Title: Polar metabolites and lipids of aged mouse gastrocnemius muscle after PBS vehicle (HILIC, positive ion mode)

Gastrocnemius muscles were taken from aged mice given PBS vehicle, the comparison arm in a study of how aging limits skeletal muscle regeneration and whether a bioenergetic and redox-restoring nanoparticle (CM-NTU-Ce) can help. Whole-tissue extracts were profiled by untargeted hydrophilic-interaction LC-MS in positive ion mode, which favours amines, acylcarnitines, choline-containing lipids and nucleosides.

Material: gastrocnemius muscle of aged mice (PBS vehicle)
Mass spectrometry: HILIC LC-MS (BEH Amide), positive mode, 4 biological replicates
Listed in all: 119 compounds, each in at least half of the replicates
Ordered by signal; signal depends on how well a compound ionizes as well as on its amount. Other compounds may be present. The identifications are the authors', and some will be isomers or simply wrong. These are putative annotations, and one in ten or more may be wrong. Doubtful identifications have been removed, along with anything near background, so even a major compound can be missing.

Anserine; CAR 2:0; Creatine; Creatinine; CAR 18:1; Nicotinamide; Hypoxanthine; LPC 18:0; CAR 18:2; Carnitine; LPC 22:6; PC 16:0_18:1; PC 16:0_20:4; CAR 4:0;OH; Choline; CAR 4:0; CAR 16:1; PC 34:2; Betaine; LPC 18:1; Proline; LPC 20:4; Histamine; Glutamine; PC 16:0_16:0; LPC 18:2; Inosine; CAR 14:0.
LPC 16:1; Leucine; PE 18:0_18:2; LPE 18:0; Arginine; CAR 6:0; PC 18:1_18:1; CAR 14:1; PE 16:0_18:1; Alanine; Phosphocholine; Lysine; Valine; Glycerophosphocholine; Phenylalanine; CAR 12:0; PC O-16:0/18:1; CAR 5:0; SM 18:1;O2/24:1; CAR 8:0; LPE 18:1; Methionine; SM 34:1;O2; CAR 14:2; Adenosine; Cer 18:1;O2/18:0; Glutathione; 1-Methylhistamine.
CAR 10:0; Citrulline; CAR 3:0; PC 22:6_22:6; Sphingosine; ADMA; TG 50:1; 3-Methylhistidine; PE P-36:4; SM 18:1;O2/20:0; Pro-Ile; Dimethylglycine; 1-Methylnicotinamide; Leu-Ile; Pro-Val; Trigonelline; Tyrosine; CAR 10:1; Ornithine; PC 18:0_20:4; PC 36:3; Pro-Ala; 5'-Methylthioadenosine; S-Adenosylmethionine; Maltose; Cer 18:1;O2/16:0; SM 18:1;O2/22:0; Cytidine.
Tryptophan; Thiamine; AMP; Pipecolic acid; CDP-choline; TG 18:2_18:2_18:2; Threonine; 7-Methylguanine; TG 18:1_18:2_20:4; HexCer 18:1;O2/16:0; 4-Guanidinobutanoic acid; Phe-Ala; S-Adenosylhomocysteine; Phosphoethanolamine; Adenine; N1-Methyl-2-pyridone-5-carboxamide; Serine; CMP; Uridine; Putrescine; Glycine; Phe-Thr; Pro-Phe; Hypotaurine; Pro-Pro; 1-Methylguanosine; Pro-Gly; ADP-ribose.
CDP-ethanolamine; Riboflavin; Cysteine-glutathione disulfide; Phe-Gly; Phe-Ser; Guanosine; 3-Methylglutarylcarnitine.

Anserine, a histidine-containing dipeptide that is abundant in rodent skeletal muscle, ranks first, ahead of acetylcarnitine, creatine and creatinine. Many acylcarnitines of various chain lengths appear, consistent with fatty acid oxidation in muscle mitochondria. Muscle tissue contains blood, so some circulating metabolites may come from it.